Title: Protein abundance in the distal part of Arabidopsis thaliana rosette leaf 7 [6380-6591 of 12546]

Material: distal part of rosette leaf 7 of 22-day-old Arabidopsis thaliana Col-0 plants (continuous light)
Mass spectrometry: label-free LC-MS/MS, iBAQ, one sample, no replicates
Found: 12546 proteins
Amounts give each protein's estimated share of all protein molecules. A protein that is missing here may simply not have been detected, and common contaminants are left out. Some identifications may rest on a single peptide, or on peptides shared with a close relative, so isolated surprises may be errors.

6380. At3g45310 (Thiol protease aleurain-like) [Q8RWQ9]  4.6 ppm
6381. FIS1B (Mitochondrial fission 1 protein B) [Q94CK3]  4.6 ppm
6382. PBL1 (Probable serine/threonine-protein kinase PBL1) [Q8H186]  4.6 ppm
6383. At2g44710 (RNA-binding (RRM/RBD/RNP motifs) family protein) [AT2G44710]  4.6 ppm
6384. PLP9 (Probable inactive patatin-like protein 9) [Q93ZQ3]  4.6 ppm
6385. CAN2 (Staphylococcal-like nuclease CAN2) [F4IH31]  4.6 ppm
6386. At1g05070 (At1g05070/T7A14_6) [AT1G05070]  4.6 ppm
6387. OXA1 (Mitochondrial inner membrane protein OXA1) [Q42191]  4.6 ppm
6388. ATTI2 (Defensin-like protein 193) [O22866]  4.6 ppm
6389. LAX3 (Auxin transporter-like protein 3) [Q9CA25]  4.6 ppm
6390. At5g35200 (Putative clathrin assembly protein At5g35200) [Q9LHS0]  4.6 ppm
6391. At1g48200 (At1g48200) [AT1G48200]  4.6 ppm
6392. At3g52220 ((thale cress) hypothetical protein) [AT3G52220]  4.6 ppm
6393. At2g27900 (AT2G27900 protein) [AT2G27900]  4.6 ppm
6394. At1g32460 (F5D14.24 protein) [AT1G32460]  4.6 ppm
6395. MIOX4 (Inositol oxygenase 4) [Q8H1S0]  4.6 ppm
6396. TOM2AH1 (Tetraspanin-20) [Q9SVU4]  4.6 ppm
6397. At1g47380 (Probable protein phosphatase 2C 12) [Q9FX08]  4.6 ppm
6398. At5g19540 (Thermosome subunit gamma) [AT5G19540]  4.6 ppm
6399. SQE6 (Squalene epoxidase 6) [O65402]  4.6 ppm
6400. At1g56630 (Fungal lipase-type domain-containing protein) [AT1G56630]  4.6 ppm
6401. At1g23390 (F-box/kelch-repeat protein At1g23390) [Q9LDE3]  4.6 ppm
6402. At4g37560 (Acetamidase/Formamidase family protein) [AT4G37560]  4.6 ppm
6403. At3g12640 (RNA binding (RRM/RBD/RNP motifs) family protein) [AT3G12640]  4.6 ppm
6404. CHER1 (Choline transporter protein 1) [Q94AN2]  4.6 ppm
6405. FOX1 (Berberine bridge enzyme-like 3) [Q9FZC4]  4.6 ppm
6406. At3g17130 (Plant invertase/pectin methylesterase inhibitor superfamily protein) [AT3G17130]  4.6 ppm
6407. At3g19740 (P-loop containing nucleoside triphosphate hydrolases superfamily protein) [AT3G19740]  4.6 ppm
6408. YLS8 (Thioredoxin-like protein YLS8) [Q9FE62]  4.6 ppm
6409. At5g53800 (Uncharacterized protein) [AT5G53800]  4.6 ppm
6410. At1g20370 (F14O10.3 protein) [AT1G20370]  4.6 ppm
6411. MCM2 (DNA replication licensing factor MCM2) [Q9LPD9]  4.6 ppm
6412. HINT4 (Bifunctional adenosine 5'-phosphosulfate phosphorylase/adenylylsulfatase HINT4) [Q84VV6]  4.6 ppm
6413. At2g39795 (Uncharacterized protein At2g39795, mitochondrial) [Q8W487]  4.6 ppm
6414. MAPR4 (Membrane-associated progesterone-binding protein 4) [Q2HIW2]  4.6 ppm
6415. At4g28450 (DDB1- and CUL4-associated factor 13) [AT4G28450]  4.5 ppm
6416. EREL1 (PX domain-containing protein EREL1) [F4JTJ2]  4.5 ppm
6417. At1g70280 (NHL domain-containing protein) [AT1G70280]  4.5 ppm
6418. At5g61910 (DCD (Development and Cell Death) domain protein) [AT5G61910]  4.5 ppm
6419. At5g11700 (Uncharacterized protein At5g11700) [AT5G11700]  4.5 ppm
6420. At5g07960 (Protein Asterix) [Q9SD88]  4.5 ppm
6421. At5g05210 (AT5g05210/K2A11_8) [AT5G05210]  4.5 ppm
6422. L2HGDH (L-2-hydroxyglutarate dehydrogenase, mitochondrial) [Q9LES4]  4.5 ppm
6423. BGLU33 (Beta-glucosidase 33) [O48779]  4.5 ppm
6424. PUB15 (U-box domain-containing protein 15) [Q681N2]  4.5 ppm
6425. XGD1 (Xylogalacturonan beta-1,3-xylosyltransferase) [Q94AA9]  4.5 ppm
6426. AT5G42760  4.5 ppm
6427. At5g49400 ((thale cress) hypothetical protein) [AT5G49400]  4.5 ppm
6428. At1g20430 (Uncharacterized protein) [AT1G20430]  4.5 ppm
6429. SQE1 (Squalene epoxidase 1) [Q9SM02]  4.5 ppm
6430. TSC10A (3-dehydrosphinganine reductase TSC10A) [Q0WRJ2]  4.5 ppm
6431. KIN7K (Kinesin-like protein KIN-7K, chloroplastic) [F4J8L3]  4.5 ppm
6432. TOR1 (Microtubule-associated protein TORTIFOLIA1) [Q9T041]  4.5 ppm
6433. PAP5 (Probable plastid-lipid-associated protein 5, chloroplastic) [Q6DBN2]  4.5 ppm
6434. At4g13220 (AT4G13220 protein) [AT4G13220]  4.5 ppm
6435. NEK5 (Serine/threonine-protein kinase Nek5) [Q0WPH8]  4.5 ppm
6436. RPS12 (Small ribosomal subunit protein uS12m) [P92532]  4.5 ppm
6437. At1g42440 (At1g42440/F7F22_7) [AT1G42440]  4.5 ppm
6438. RTM1 (Protein RESTRICTED TEV MOVEMENT 1) [Q9SE37]  4.5 ppm
6439. ABCB20 (ABC transporter B family member 20) [Q9M3B9]  4.5 ppm
6440. KAKU4 (Protein KAKU4) [Q949W6]  4.5 ppm
6441. At5g45310 (AT5g45310/K9E15_9) [AT5G45310]  4.5 ppm
6442. At1g49730 (Probable receptor-like protein kinase At1g49730) [Q9FX99]  4.5 ppm
6443. At4g26310 (Elongation factor P (EF-P) family protein) [AT4G26310]  4.5 ppm
6444. At5g20130 ((thale cress) hypothetical protein) [AT5G20130]  4.5 ppm
6445. NDX1 (Protein NEOXANTHIN-DEFICIENT 1) [Q8GWB2]  4.5 ppm
6446. At1g08530 (Chitinase-like protein) [AT1G08530]  4.5 ppm
6447. CRK41 (Cysteine-rich receptor-like protein kinase 41) [O23081]  4.5 ppm
6448. CPK8 (Calcium-dependent protein kinase 8) [Q42438]  4.5 ppm
6449. AT3G55190  4.5 ppm
6450. FUT13 (Alpha-(1,4)-fucosyltransferase) [Q9C8W3]  4.5 ppm
6451. NHL2 (NDR1/HIN1-like protein 2) [Q9SRN1]  4.5 ppm
6452. THG2 (tRNA(His) guanylyltransferase 2) [F4ISV6]  4.5 ppm
6453. At3g42950 (Polygalacturonase) [AT3G42950]  4.5 ppm
6454. PER67 (Peroxidase 67) [Q9LVL2]  4.5 ppm
6455. HSPRO2 (Nematode resistance protein-like HSPRO2) [O04203]  4.5 ppm
6456. At1g06510 (Uncharacterized protein) [AT1G06510]  4.5 ppm
6457. At1g22800 (Putative methyltransferase At1g22800, mitochondrial) [O80543]  4.5 ppm
6458. At5g10290 (Probable LRR receptor-like serine/threonine-protein kinase At5g10290) [C0LGT1]  4.5 ppm
6459. CXIP4 (CAX-interacting protein 4) [Q84Y18]  4.5 ppm
6460. PPR336 (Small ribosomal subunit protein mS86 (rPPR1)) [Q8LE47]  4.5 ppm
6461. KIN14E (Kinesin-like protein KIN-14E) [Q9FHN8]  4.5 ppm
6462. At1g45110 (Tetrapyrrole methylase domain-containing protein) [AT1G45110]  4.5 ppm
6463. MEMB11 (Membrin-11) [Q9SJL6]  4.5 ppm
6464. RAF20 (RAF-like serine/threonine-protein kinase 20) [Q9SAJ2]  4.5 ppm
6465. AFB3 (Protein AUXIN SIGNALING F-BOX 3) [Q9LPW7]  4.5 ppm
6466. SYP52 (Syntaxin-52) [Q94KK7]  4.5 ppm
6467. At4g39420 (Spatacsin carboxy-terminus protein) [AT4G39420]  4.5 ppm
6468. At5g15980 (Small ribosomal subunit protein mS81 (rPPR8)) [Q8LPF1]  4.5 ppm
6469. AT5G17930  4.4 ppm
6470. ACBP3 (Acyl-CoA-binding domain-containing protein 3) [Q9STX1]  4.4 ppm
6471. SWI3B (SWI/SNF complex subunit SWI3B) [Q84JG2]  4.4 ppm
6472. APC7 (Anaphase-promoting complex subunit 7) [Q8VY89]  4.4 ppm
6473. At3g63510 (tRNA-dihydrouridine synthase) [AT3G63510]  4.4 ppm
6474. At5g09450 (Pentatricopeptide repeat-containing protein At5g09450, mitochondrial) [Q94B59]  4.4 ppm
6475. UBP8 (Ubiquitin carboxyl-terminal hydrolase 8) [Q9C585]  4.4 ppm
6476. At2g03350 (At2g03350) [AT2G03350]  4.4 ppm
6477. EPSIN3 (Clathrin interactor EPSIN 3) [Q93YP4]  4.4 ppm
6478. CSLD3 (Cellulose synthase-like protein D3) [Q9M9M4]  4.4 ppm
6479. RLT1 (Homeobox-DDT domain protein RLT1) [F4HY56]  4.4 ppm
6480. At1g10640 (Polygalacturonase) [AT1G10640]  4.4 ppm
6481. ARAC1 (Rac-like GTP-binding protein ARAC1) [Q38902]  4.4 ppm
6482. At3g03940 (Putative casein kinase) [AT3G03940]  4.4 ppm
6483. COQ5 (2-methoxy-6-polyprenyl-1,4-benzoquinol methylase, mitochondrial) [Q9LVC8]  4.4 ppm
6484. FH (Frataxin, mitochondrial) [Q9ZR07]  4.4 ppm
6485. DOT2 (SART-1 family protein DOT2) [Q9LFE0]  4.4 ppm
6486. At3g52050 (Uncharacterized protein At3g52050) [AT3G52050]  4.4 ppm
6487. AUXI1 (Auxilin-related protein 1) [Q9SU08]  4.4 ppm
6488. AT5G43400  4.4 ppm
6489. FAD8 (Temperature-sensitive sn-2 acyl-lipid omega-3 desaturase (ferredoxin), chloroplastic) [P48622]  4.4 ppm
6490. RNE (Ribonuclease E/G-like protein, chloroplastic) [F4IV66]  4.4 ppm
6491. At4g18905 (Transducin/WD40 repeat-like superfamily protein) [AT4G18905]  4.4 ppm
6492. MYB5 (Transcription repressor MYB5) [Q38850]  4.4 ppm
6493. SRK2D (Serine/threonine-protein kinase SRK2D) [Q39192]  4.4 ppm
6494. CLPX2 (CLP protease regulatory subunit CLPX2, mitochondrial) [F4K7F6]  4.4 ppm
6495. UPS2 (Ureide permease 2) [Q9ZQ89]  4.4 ppm
6496. AT3G42850  4.4 ppm
6497. At1g07470 (Uncharacterized protein) [AT1G07470]  4.4 ppm
6498. NSRA (Nuclear speckle RNA-binding protein A) [A1A6K6]  4.4 ppm
6499. VIP4 (Protein LEO1 homolog) [Q9FNQ0]  4.4 ppm
6500. MSI3 (WD-40 repeat-containing protein MSI3) [O22469]  4.4 ppm
6501. RBCX1 (Chaperonin-like RBCX protein 1, chloroplastic) [Q94AU9]  4.4 ppm
6502. AAAS (Aladin) [Q8GWR1]  4.4 ppm
6503. MUB3 (Membrane-anchored ubiquitin-fold protein 3) [Q9SW27]  4.4 ppm
6504. BBD2 (Bifunctional nuclease 2) [Q93VH2]  4.4 ppm
6505. At3g14090 (Exocyst subunit Exo70 family protein) [AT3G14090]  4.4 ppm
6506. CSY1 (Citrate synthase 1, peroxisomal) [Q9LXS7]  4.4 ppm
6507. At5g62660 (Putative F-box protein At5g62660) [Q9LV12]  4.4 ppm
6508. MED20A (Mediator of RNA polymerase II transcription subunit 20a) [Q6NPF4]  4.4 ppm
6509. RIPK (Serine/threonine-protein kinase RIPK) [Q9ZUF4]  4.4 ppm
6510. MAP65-6 (65-kDa microtubule-associated protein 6) [Q9SIS3]  4.4 ppm
6511. MAP65-7 (65-kDa microtubule-associated protein 7) [Q8L836]  4.4 ppm
6512. At5g56140 (KH domain-containing protein At5g56140) [Q9FKT4]  4.4 ppm
6513. At1g20410 (tRNA pseudouridine(55) synthase) [AT1G20410]  4.4 ppm
6514. At3g02220 (Small acidic-like protein) [AT3G02220]  4.4 ppm
6515. At5g11240 (Uncharacterized protein At5g11240) [AT5G11240]  4.4 ppm
6516. IQD32 (Protein IQ-DOMAIN 32) [Q9FXI5]  4.4 ppm
6517. AHP5 (Histidine-containing phosphotransfer protein 5) [Q8L9T7]  4.4 ppm
6518. At1g56660 (Uncharacterized protein) [AT1G56660]  4.4 ppm
6519. At5g11730 (At5g11730) [AT5G11730]  4.4 ppm
6520. At4g11270 (Uncharacterized protein At4g11270) [AT4G11270]  4.3 ppm
6521. AAE2 (Isovalerate--CoA ligase AAE2) [Q9SEY5]  4.3 ppm
6522. At3g27180 (At3g27180) [AT3G27180]  4.3 ppm
6523. At1g71070 (At1g71070/F23N20_6) [AT1G71070]  4.3 ppm
6524. ATRPC14 [AT2G29540]  4.3 ppm
6525. GYRBC (DNA gyrase subunit B, chloroplastic) [Q9SS38]  4.3 ppm
6526. IP5P15 (Type II inositol polyphosphate 5-phosphatase 15) [Q84W55]  4.3 ppm
6527. At5g11640 (Thioredoxin superfamily protein) [AT5G11640]  4.3 ppm
6528. HRD1B (ERAD-associated E3 ubiquitin-protein ligase HRD1B) [Q6NPT7]  4.3 ppm
6529. ATI1 (ATG8-interacting protein 1) [O82775]  4.3 ppm
6530. CEPR1 (Receptor protein-tyrosine kinase CEPR1) [Q9FGL5]  4.3 ppm
6531. LAP3 (Leucine aminopeptidase 3, chloroplastic) [Q8RX72]  4.3 ppm
6532. GDPD6 (Glycerophosphodiester phosphodiesterase GDPD6) [Q9SD81]  4.3 ppm
6533. HCC2 (Protein SCO1 homolog 2, mitochondrial) [Q8LAL0]  4.3 ppm
6534. AT5G44000 (GST C-terminal domain-containing protein)  4.3 ppm
6535. At5g59670 (Receptor-like protein kinase At5g59670) [Q9FN94]  4.3 ppm
6536. At3g21540 (Putative WD-repeat protein) [AT3G21540]  4.3 ppm
6537. LCV3 (Protein LIKE COV 3) [F4IQJ6]  4.3 ppm
6538. BGLU25 (Probable inactive beta-glucosidase 25) [O82772]  4.3 ppm
6539. At5g41330 (BTB/POZ domain-containing protein At5g41330) [Q9FN67]  4.3 ppm
6540. AT1G19740  4.3 ppm
6541. At1g10140 (At1g10140) [AT1G10140]  4.3 ppm
6542. At4g33540 (Metallo-beta-lactamase family protein) [AT4G33540]  4.3 ppm
6543. GCP3 (Gamma-tubulin complex component 3) [Q9FG37]  4.3 ppm
6544. SULTR4;1 (Sulfate transporter 4.1, chloroplastic) [Q9FY46]  4.3 ppm
6545. At1g73240 (Nucleoporin protein Ndc1-Nup protein) [AT1G73240]  4.3 ppm
6546. At1g19370 (F18O14.9) [AT1G19370]  4.3 ppm
6547. At3g52170 (DNA binding protein) [AT3G52170]  4.3 ppm
6548. At2g18690 (Transmembrane protein) [AT2G18690]  4.3 ppm
6549. CSLC4 (Xyloglucan glycosyltransferase 4) [Q9LJP4]  4.3 ppm
6550. EXPB1 (Expansin-B1) [Q9SKU2]  4.3 ppm
6551. At2g40090 (Putative ABC1 protein At2g40090) [O04212]  4.3 ppm
6552. At1g20540 (Transducin/WD40 repeat-like superfamily protein) [AT1G20540]  4.3 ppm
6553. At2g31800 (Protein kinase domain-containing protein) [AT2G31800]  4.3 ppm
6554. At5g18630 (Alpha/beta-Hydrolases superfamily protein) [AT5G18630]  4.3 ppm
6555. WAVE5 (Scar-like domain-containing protein WAVE 5) [Q5XPK0]  4.3 ppm
6556. MES18 (Methylesterase 18) [Q9LVL9]  4.3 ppm
6557. HPGT2 (Hydroxyproline O-galactosyltransferase HPGT2) [Q94A05]  4.3 ppm
6558. PGPP1 (Phosphatidylglycerophosphate phosphatase 1, chloroplastic/mitochondrial) [Q9LXR9]  4.3 ppm
6559. YY1 (Zinc finger transcription factor YY1) [Q2V3L3]  4.3 ppm
6560. At1g66180 (Peptidase A1 domain-containing protein) [AT1G66180]  4.3 ppm
6561. CID4 (Polyadenylate-binding protein-interacting protein 4) [Q94AM9]  4.3 ppm
6562. At3g46490 (2-oxoglutarate (2OG) and Fe(II)-dependent oxygenase superfamily protein) [AT3G46490]  4.3 ppm
6563. ARR1 (Two-component response regulator ARR1) [Q940D0]  4.3 ppm
6564. At4g10430 (TMPIT-like protein) [AT4G10430]  4.3 ppm
6565. At1g27900 (Probable pre-mRNA-splicing factor ATP-dependent RNA helicase DEAH4) [Q93Y16]  4.3 ppm
6566. ZHD8 (Zinc-finger homeodomain protein 8) [Q9LXG0]  4.3 ppm
6567. AT3G01740  4.3 ppm
6568. At1g71350 (At1g71350) [AT1G71350]  4.3 ppm
6569. At1g56140 (Probable LRR receptor-like serine/threonine-protein kinase At1g56140) [C0LGH3]  4.3 ppm
6570. At4g27750 (ISI1) [AT4G27750]  4.3 ppm
6571. At1g11440 (At1g11440) [AT1G11440]  4.3 ppm
6572. RBR1 (Retinoblastoma-related protein 1) [Q9LKZ3]  4.3 ppm
6573. WPP1 (WPP domain-containing protein 1) [Q9FMH6]  4.3 ppm
6574. MPP10 (M phase phosphoprotein 10) [Q9FJY5]  4.3 ppm
6575. At1g17230 (Leucine-rich repeat receptor-like serine/threonine-protein kinase At1g17230) [Q9SHI2]  4.3 ppm
6576. At2g25730 (Zinc finger FYVE domain protein) [AT2G25730]  4.3 ppm
6577. At2g07020 (RING-type E3 ubiquitin transferase) [AT2G07020]  4.3 ppm
6578. PATL5 (Patellin-5) [Q9M0R2]  4.3 ppm
6579. At2g38680 (5'-nucleotidase) [AT2G38680]  4.3 ppm
6580. BLI (Protein BLISTER) [Q9LIQ9]  4.3 ppm
6581. ALMT5 (Aluminum-activated malate transporter 5) [Q93Z29]  4.3 ppm
6582. RBL3 (RHOMBOID-like protein 3) [Q9LYP1]  4.2 ppm
6583. UPF3 (Regulator of nonsense transcripts UPF3) [Q9FVW4]  4.2 ppm
6584. At3g13150 (Pentatricopeptide repeat-containing protein At3g13150) [Q9LK58]  4.2 ppm
6585. RPS17C (Small ribosomal subunit protein eS17x) [Q9SQZ1]  4.2 ppm
6586. At1g24300 (GYF domain-containing protein) [AT1G24300]  4.2 ppm
6587. At1g01180 (S-adenosyl-L-methionine-dependent methyltransferases superfamily protein) [AT1G01180]  4.2 ppm
6588. CNX3 (Cyclic pyranopterin monophosphate synthase, mitochondrial) [Q39056]  4.2 ppm
6589. At2g10950 (BSD domain-containing protein) [AT2G10950]  4.2 ppm
6590. BET12 (Bet1-like SNARE 1-2) [Q94CG2]  4.2 ppm
6591. CP1 (Calcium-binding protein CP1) [Q9FDX6]  4.2 ppm